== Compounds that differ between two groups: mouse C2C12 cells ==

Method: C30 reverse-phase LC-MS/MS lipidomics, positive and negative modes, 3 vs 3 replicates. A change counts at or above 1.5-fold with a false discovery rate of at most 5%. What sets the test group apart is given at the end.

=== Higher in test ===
compound	factor	q
PE O-38:5	2.9×	3e-05
PE O-38:4	2.5×	0.0002
LPS 18:0	2.5×	0.002
PC 38:4	2.3×	0.0003
PE O-40:5	2.2×	0.001
PS 38:5	2.1×	0.001
PC 40:6	1.9×	0.001
PS 40:6	1.9×	0.001
PE O-34:1	1.9×	0.01
PC 38:5	1.8×	0.001
TG 54:5	1.8×	0.003
PC O-38:5	1.7×	0.02
PC O-36:4	1.7×	0.03
PC 38:2	1.7×	0.04
HexCer 34:1;O2	1.5×	0.04
PC 40:5	1.5×	0.01
PS 40:5	1.5×	0.02

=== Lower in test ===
molecule	factor	q
PI 36:1	11×	2e-06
DG 32:1	5.6×	0.0005
PI 36:2	3.7×	3e-05
PE P-34:2	2.9×	0.001
PE O-36:3	2×	0.0006
PC 34:2	1.9×	0.003
PE P-40:6	1.8×	0.004
LPC 18:2	1.8×	0.02
PE O-34:2	1.8×	0.003
DG 38:2	1.7×	0.009
DG 36:3	1.7×	0.006
DG 36:4	1.7×	0.01
PG 32:1	1.6×	0.01
PG 34:2	1.6×	0.01
PE P-38:5	1.6×	0.006
PE O-36:2	1.6×	0.003
PE O-38:7	1.5×	0.007

The two groups: Scd1 knockout vs wild type, both differentiated with 10 µM oleic acid. SCD1 makes monounsaturated fatty acids such as oleate from saturated precursors. Supplying oleic acid in the medium tests whether external oleate can replace what the enzyme would make. Scd1-knockout and wild-type C2C12 cells were induced for 96 h toward a brown adipocyte-like state, both with 10 µM oleic acid, and their lipids were compared by C30 reverse-phase LC-MS/MS.

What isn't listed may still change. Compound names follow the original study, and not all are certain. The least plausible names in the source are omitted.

Even with oleate supplied, PI 36:1 and PI 36:2 remain well below wild-type levels, and DG 32:1 also falls markedly. As without supplementation, ether-linked PE and diacyl PC and PS species with highly unsaturated chains are higher in the knockout. Part of the difference resembles a less differentiated state.